# GDP-fucose

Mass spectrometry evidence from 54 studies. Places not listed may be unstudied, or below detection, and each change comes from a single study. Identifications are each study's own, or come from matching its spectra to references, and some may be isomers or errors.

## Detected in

- liver (Mus musculus) [6 studies]
- A549 cells (Homo sapiens) [2 studies]
- cerebral cortex (Mus musculus) [2 studies]
- tumor-associated macrophages (Mus musculus) [2 studies]
- brain (Mus musculus) [2 studies]
- milk (Sus scrofa) [2 studies]
- milk (Bos grunniens) [1 study]
- MDBK cells (Bos taurus) [1 study]
- milk (Capra hircus) [1 study]
- cultured cells (Caulobacter vibrioides) [1 study]
- CHO cells (Cricetulus griseus) [1 study]
- brain (Eleutheronema tetradactylum) [1 study]
- milk (Equus caballus) [1 study]
- HONE-1 cells (Homo sapiens) [1 study]
- HL-60 cells (Homo sapiens) [1 study]
- HCCLM3 cells (Homo sapiens) [1 study]
- myometrium (Homo sapiens) [1 study]
- colorectal tumor (Homo sapiens) [1 study]
- HCT116 cells (Homo sapiens) [1 study]
- Huh7 cells (Homo sapiens) [1 study]
- HK-2 cells (Homo sapiens) [1 study]
- engineered heart tissue (Homo sapiens) [1 study]
- HEK293 cells (Homo sapiens) [1 study]
- AGS cells (Homo sapiens) [1 study]
- monocytes (Homo sapiens) [1 study]
- skin fibroblasts (Homo sapiens) [1 study]
- A549 cells (Homo sapiens with Alphainfluenzavirus influenzae) [1 study]
- Hep3B cells (Homo sapiens) [1 study]
- Ramos cells (Homo sapiens) [1 study]
- PC-3M cells (Homo sapiens) [1 study]
- patient-derived xenograft tumor (Homo sapiens with Mus musculus) [1 study]
- MCF-7 cells (Homo sapiens) [1 study]
- MDA-MB-231 cells (Homo sapiens) [1 study]
- activated T cells (Homo sapiens) [1 study]
- milk (Homo sapiens) [1 study]
- glioblastoma xenograft (Homo sapiens with Mus musculus) [1 study]
- regulatory T cells (Homo sapiens) [1 study]
- THP-1 cells (Homo sapiens) [1 study]
- pancreas (Homo sapiens) [1 study]
- Panc 10.05 cells (Homo sapiens) [1 study]
- anterior insular cortex (Macaca fascicularis) [1 study]
- parietal cortex (Macaca fascicularis) [1 study]
- primary visual cortex (Macaca fascicularis) [1 study]
- RAW264.7 cells (Mus musculus) [1 study]
- hippocampus (Mus musculus) [1 study]
- 4T1 tumor (Mus musculus) [1 study]
- lung (Mus musculus) [1 study]
- J2 macrophages (Mus musculus) [1 study]
- J2 macrophages (Mus musculus with Cowpox virus) [1 study]
- NIH-3T3 cells (Mus musculus) [1 study]
- lens fiber cells (Mus musculus) [1 study]
- prostate (Mus musculus) [1 study]
- embryonic fibroblasts (Mus musculus) [1 study]
- striatum (Mus musculus) [1 study]
- milk (Ovis aries) [1 study]
- INS-1 cells (Rattus norvegicus) [1 study]
- CTX TNA2 cells (Rattus norvegicus) [1 study]

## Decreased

- PDAC tumor vs non-tumor pancreatic tissue — pancreatic tissue from patients with pancreatic ductal adenocarcinoma — 1.7× (n=33)
- Hi-MYC vs wild type, both on control diet — dorsolateral prostate lobes of 24-week-old FVB mice — 1.7× (n=6)